**DLCL 36:4**

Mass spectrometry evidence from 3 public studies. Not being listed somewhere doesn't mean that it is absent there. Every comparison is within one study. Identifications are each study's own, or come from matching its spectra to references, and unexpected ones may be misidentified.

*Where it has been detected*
  heart left ventricle (Homo sapiens) | 1 study
  heart (Mus musculus) | 1 study
  brown adipose tissue (Mus musculus) | 1 study

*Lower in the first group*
  Taz knockout vs wild type, both on control chow, in heart of mice: 6.1-fold (n=6)